# Aspartic acid (entries 1 to 232 of 930)

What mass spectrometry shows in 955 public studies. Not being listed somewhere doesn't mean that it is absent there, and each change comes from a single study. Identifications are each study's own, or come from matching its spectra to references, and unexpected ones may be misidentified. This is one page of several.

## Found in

feces (Mus musculus) | 46 studies
feces (Homo sapiens) | 44 studies
blood serum (Homo sapiens) | 40 studies
blood plasma (Homo sapiens) | 40 studies
liver (Mus musculus) | 35 studies
blood serum (Mus musculus) | 31 studies
blood plasma (Mus musculus) | 15 studies
cecal contents (Mus musculus) | 12 studies
urine (Homo sapiens) | 11 studies
brain (Mus musculus) | 11 studies
blood serum (Rattus norvegicus) | 10 studies
heart (Mus musculus) | 9 studies
colon contents (Mus musculus) | 9 studies
leaf (Arabidopsis thaliana) | 8 studies
cultured cells (Escherichia coli) | 8 studies
blood (Homo sapiens) | 8 studies
cultured cells (Staphylococcus aureus) | 8 studies
rumen fluid (Bos taurus) | 7 studies
cecal contents (Gallus gallus) | 7 studies
cultured cells (Saccharomyces cerevisiae) | 7 studies
saliva (Homo sapiens) | 5 studies
hippocampus (Mus musculus) | 5 studies
bone marrow-derived macrophages (Mus musculus) | 5 studies
colon (Mus musculus) | 5 studies
intestinal contents (Mus musculus) | 5 studies
kidney (Mus musculus) | 5 studies
liver (Rattus norvegicus) | 5 studies
root (Arabidopsis thaliana) | 4 studies
blood serum (Bos taurus) | 4 studies
milk (Bos taurus) | 4 studies
cultured cells (Chlamydomonas reinhardtii) | 4 studies
longissimus dorsi muscle (Ovis aries) | 4 studies
cultured cells (Salmonella enterica) | 4 studies
blood serum (Sus scrofa) | 4 studies
leaf (Arabidopsis thaliana with Pseudomonas syringae) | 3 studies
leaf (Camellia sinensis) | 3 studies
larva (Danio rerio) | 3 studies
head (Drosophila melanogaster) | 3 studies
root (Glycine max) | 3 studies
cervicovaginal fluid (Homo sapiens) | 3 studies
HEK293 cells (Homo sapiens) | 3 studies
MDA-MB-231 cells (Homo sapiens) | 3 studies
HepG2 cells (Homo sapiens) | 3 studies
breast milk (Homo sapiens) | 3 studies
red blood cells (Homo sapiens) | 3 studies
cerebral cortex (Mus musculus) | 3 studies
bone marrow-derived dendritic cells (Mus musculus) | 3 studies
RAW264.7 cells (Mus musculus) | 3 studies
gastrocnemius muscle (Mus musculus) | 3 studies
leaf (Nicotiana tabacum) | 3 studies
cecal contents (Rattus norvegicus) | 3 studies
feces (Rattus norvegicus) | 3 studies
cultured cells (Schizosaccharomyces pombe) | 3 studies
fruit (Solanum lycopersicum) | 3 studies
leaf (Triticum aestivum) | 3 studies
hindgut (Apis mellifera) | 2 studies
shoot (Arabidopsis thaliana) | 2 studies
mycelium (Aspergillus fumigatus) | 2 studies
cultured cells (Bacillus siamensis) | 2 studies
feces (Bos taurus) | 2 studies
blood plasma (Bos taurus) | 2 studies
rectal contents (Bos taurus) | 2 studies
cultured cells (Candida albicans) | 2 studies
cultured cells (Candida glabrata) | 2 studies
rumen fluid (Capra hircus) | 2 studies
seed (Chenopodium quinoa) | 2 studies
cultured cells (Chlorella sp.) | 2 studies
liver (Eleutheronema tetradactylum) | 2 studies
hepatopancreas (Eriocheir sinensis) | 2 studies
blood serum (Gallus gallus) | 2 studies
cultured cells (Helicobacter pylori) | 2 studies
liver (Homo sapiens) | 2 studies
nasal lavage fluid (Homo sapiens) | 2 studies
seminal plasma (Homo sapiens) | 2 studies
U2OS cells (Homo sapiens) | 2 studies
A549 cells (Homo sapiens) | 2 studies
AGS cells (Homo sapiens) | 2 studies
Jurkat cells (Homo sapiens) | 2 studies
THP-1 cells (Homo sapiens) | 2 studies
cultured cells (Klebsiella pneumoniae) | 2 studies
cultured cells (Komagataella phaffii) | 2 studies
intestinal contents (Larimichthys crocea) | 2 studies
promastigotes (Leishmania donovani) | 2 studies
shoot (Lotus japonicus) | 2 studies
lung (Mus musculus) | 2 studies
hematopoietic stem cells (Mus musculus) | 2 studies
testis (Mus musculus) | 2 studies
placenta (Mus musculus) | 2 studies
stomach (Mus musculus) | 2 studies
tumor-associated macrophages (Mus musculus) | 2 studies
hepatocellular carcinoma (Mus musculus) | 2 studies
skeletal muscle (Mus musculus) | 2 studies
liver tumor (Mus musculus) | 2 studies
immortalized bone marrow-derived macrophages (Mus musculus) | 2 studies
quadriceps muscle (Mus musculus) | 2 studies
embryonic fibroblasts (Mus musculus) | 2 studies
liver (Oncorhynchus mykiss) | 2 studies
seed (Oryza sativa) | 2 studies
grain (Oryza sativa) | 2 studies
rumen fluid (Ovis aries) | 2 studies
cultured cells (Pseudomonas aeruginosa) | 2 studies
cultured cells (Pseudomonas putida) | 2 studies
esophagus (Rattus norvegicus) | 2 studies
kidney (Rattus norvegicus) | 2 studies
leaf (Solanum lycopersicum) | 2 studies
leaf (Solanum tuberosum) | 2 studies
tuber (Solanum tuberosum) | 2 studies
cultured cells (Streptococcus pneumoniae) | 2 studies
heart (Sus scrofa) | 2 studies
immature Sertoli cells (Sus scrofa) | 2 studies
biceps femoris muscle (Sus scrofa) | 2 studies
feces (Sus scrofa) | 2 studies
cultured cells (Thalassiosira pseudonana) | 2 studies
bloodstream form (Trypanosoma brucei) | 2 studies
leaf (Vitis vinifera) | 2 studies
whey (Acetobacter fabarum with Lactococcus lactis with Bos taurus) | 1 study
whey (Acetobacter ghanensis with Lactococcus lactis with Bos taurus) | 1 study
cultured cells (Acidithiobacillus ferrooxidans) | 1 study
intestinal contents (Acrossocheilus fasciatus) | 1 study
salivary gland (Aedes aegypti) | 1 study
skin (Ahaetulla prasina) | 1 study
cultured cells (Alexandrium pacificum) | 1 study
leaf (Amaranthus caudatus) | 1 study
seed (Amaranthus caudatus) | 1 study
leaf (Amaranthus cruentus) | 1 study
seed (Amaranthus cruentus) | 1 study
leaf (Amaranthus hypochondriacus) | 1 study
seed (Amaranthus hypochondriacus) | 1 study
cultured cells (Amphidinium sp.) | 1 study
skin (Anas platyrhynchos) | 1 study
feces (Andrias davidianus) | 1 study
larva (Anisakis simplex) | 1 study
whole body (Anopheles coluzzii with Plasmodium falciparum) | 1 study
embryo (Anopheles gambiae) | 1 study
abdomen (Apis mellifera) | 1 study
liver (Aquarana catesbeiana) | 1 study
leaf (Arabidopsis lyrata) | 1 study
leaf (Arabidopsis thaliana with Botrytis cinerea) | 1 study
seedling (Arabidopsis thaliana) | 1 study
cell suspension culture (Arabidopsis thaliana) | 1 study
aerial parts (Arabidopsis thaliana) | 1 study
seed (Arabidopsis thaliana) | 1 study
root (Arachis hypogaea) | 1 study
shoot (Arachis hypogaea) | 1 study
leaf (Arrhenatherum elatius) | 1 study
fine root (Arrhenatherum elatius) | 1 study
polyp (Aurelia coerulea) | 1 study
polyp (Aurelia coerulea with Bacillus paramycoides) | 1 study
fruiting body (Auricularia heimuer) | 1 study
cultured cells (Auxenochlorella pyrenoidosa) | 1 study
grain (Avena sativa) | 1 study
coelomic fluid (Azumapecten farreri) | 1 study
cultured cells (Bacteria) | 1 study
taproot (Beta vulgaris) | 1 study
brain (Bombus terrestris) | 1 study
hemolymph (Bombus terrestris) | 1 study
midgut (Bombyx mori) | 1 study
whole organism (Bombyx mori) | 1 study
whole larva (Bombyx mori) | 1 study
lung (Bos grunniens) | 1 study
liver (Bos grunniens) | 1 study
rumen fluid (Bos grunniens) | 1 study
jejunum (Bos grunniens) | 1 study
jejunum (Bos grunniens with Escherichia coli) | 1 study
jejunum (Bos grunniens with Escherichia coli with Pediococcus pentosaceus) | 1 study
liver (Bos taurus) | 1 study
rumen epithelium (Bos taurus) | 1 study
jejunal contents (Bos taurus) | 1 study
colostrum (Bos taurus) | 1 study
kefir (Bos taurus) | 1 study
mammary epithelial cells (Bos taurus) | 1 study
mammary gland (Bos taurus) | 1 study
leaf (Bougainvillea spectabilis) | 1 study
mesophyll cells (Brassica napus) | 1 study
guard cells (Brassica napus) | 1 study
shoot (Brassica napus) | 1 study
root (Brassica rapa) | 1 study
cultured cells (Brevibacterium epidermidis) | 1 study
leaf (Bromus erectus) | 1 study
fine root (Bromus erectus) | 1 study
whole organism (Caenorhabditis elegans) | 1 study
L4/young adult (Caenorhabditis elegans) | 1 study
young adult (Caenorhabditis elegans) | 1 study
copepodite (Calanus helgolandicus with Calanus finmarchicus) | 1 study
leaf (Camelina sativa) | 1 study
tea infusion (Camellia sinensis) | 1 study
biofilm (Candida albicans) | 1 study
biofilm (Candida albicans with Staphylococcus aureus) | 1 study
cultured cells (Candidatus Fonsibacter ubiquis) | 1 study
ovary (Canis lupus familiaris) | 1 study
inflorescence (Cannabis sativa) | 1 study
skin (Capra hircus) | 1 study
rectal contents (Capra hircus) | 1 study
blood serum (Capra hircus) | 1 study
feces (Capra hircus) | 1 study
ovary (Capra hircus) | 1 study
uterus (Capra hircus) | 1 study
shoot apical meristem (Carica papaya) | 1 study
feces (Cervus elaphus) | 1 study
antler tip mesenchyme (Cervus nippon) | 1 study
cultured cells (Chaetoceros affinis) | 1 study
seed (Chenopodium album) | 1 study
seed (Chenopodium formosanum) | 1 study
leaf (Chimonobambusa quadrangularis) | 1 study
cultured cells (Chlorella) | 1 study
Vero cells (Chlorocebus aethiops) | 1 study
fruit pith (Citrus reticulata) | 1 study
pistil (Clematis) | 1 study
visceral mass (Corbicula fluminea) | 1 study
sperm (Crassostrea gigas) | 1 study
oocytes (Crassostrea gigas) | 1 study
CHO cells (Cricetulus griseus) | 1 study
needle (Cryptomeria fortunei) | 1 study
leaf (Cucumis sativus) | 1 study
root (Cucurbita pepo) | 1 study
intestinal contents (Cyprinus carpio) | 1 study
hindgut (Cyprinus carpio) | 1 study
hindgut (Cyprinus carpio with Aeromonas hydrophila) | 1 study
xylem (Dalbergia odorifera) | 1 study
larva (Danio rerio with Streptococcus pneumoniae) | 1 study
intestine (Danio rerio) | 1 study
mycelium (Diaporthe nobilis with Bacillus velezensis) | 1 study
tuber (Dioscorea polystachya) | 1 study
bulbil (Dioscorea polystachya) | 1 study
cultured cells (Ditylum sp.) | 1 study
carcass (Drosophila melanogaster) | 1 study
whole body (Drosophila melanogaster) | 1 study
hemolymph (Drosophila melanogaster) | 1 study
muscle (Drosophila melanogaster) | 1 study
third instar larva (Drosophila melanogaster) | 1 study
cultured cells (Dunaliella sp.) | 1 study
brain (Eleutheronema tetradactylum) | 1 study